# Indican

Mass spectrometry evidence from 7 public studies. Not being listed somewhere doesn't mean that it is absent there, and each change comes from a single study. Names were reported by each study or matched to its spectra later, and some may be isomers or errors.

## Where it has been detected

  feces (Homo sapiens); 2 studies
  urine (Homo sapiens); 1 study
  cecal contents (Mus musculus); 1 study
  colon (Mus musculus); 1 study
  cecal contents (Rattus norvegicus); 1 study
  feces (Rattus norvegicus); 1 study

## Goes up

  chronic kidney disease vs healthy [human urine]: 7.2-fold (n=9)